Negative-mode metabolites of wild-type Arabidopsis thaliana leaves 6 hours after Botrytis cinerea inoculation

Wild-type Arabidopsis thaliana leaves from 5–6-week-old plants were harvested 6 hours after inoculation with a spore suspension of Botrytis cinerea. This necrotrophic fungus causes grey mould and kills host cells as it colonises them. Extracts in aqueous methanol were profiled by untargeted reverse-phase LC-MS/MS in negative ion mode.

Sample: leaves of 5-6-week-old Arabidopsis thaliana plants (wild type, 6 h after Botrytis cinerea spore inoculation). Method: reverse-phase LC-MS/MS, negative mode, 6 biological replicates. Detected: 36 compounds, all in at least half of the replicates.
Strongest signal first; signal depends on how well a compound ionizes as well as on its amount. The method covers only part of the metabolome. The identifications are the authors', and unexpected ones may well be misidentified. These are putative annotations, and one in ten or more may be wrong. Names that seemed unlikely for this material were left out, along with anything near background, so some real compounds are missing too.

rank	molecule
1	Glucobrassicin
2	Malic acid
3	Glucoraphanin
4	4-Methoxyglucobrassicin
5	8-Methylsulfinyloctyl glucosinolate
6	12-Sulfooxy-9,10-dihydrojasmonic acid
7	Neoglucobrassicin
8	7-Methylsulfinylheptyl glucosinolate
9	Glucoalyssin
10	Gly-Ile
11	4-Hydroxybenzoic acid glucoside
12	Uridine
13	11-Hydroxyjasmonic acid glucoside
14	13-HOTrE
15	Threonic acid
16	2-Hydroxyglutaric acid
17	1-O-Sinapoyl-beta-D-glucose
18	dinor-OPDA
19	Azelaic acid
20	Indole-3-carbonyl glucoside
21	Val-Gly
22	Caffeic acid
23	N-Acetylglutamic acid
24	Val-Ile
25	Leu-Glu
26	Fucose
27	Phe-Ile
28	Leu-Leu
29	LPE 18:2
30	Ile-Gly
31	Leu-Ser
32	MGMG 16:3
33	Ser-Phe
34	LPE 18:3
35	Thr-Ile
36	2-Isopropylmalic acid

Glucosinolates dominate with malic acid, led by indolic glucobrassicin and 4-methoxyglucobrassicin and the methylsulfinyl-alkyl glucosinolates glucoraphanin and 8-methylsulfinyloctyl glucosinolate. Jasmonate-pathway compounds (12-sulfooxy-dihydrojasmonic acid, dinor-OPDA, 11-hydroxyjasmonic acid glucoside) are also present. The harvested leaves carry the fungal inoculum, so some minor compounds, such as small peptides, may come from the spores or their growth medium rather than from the plant.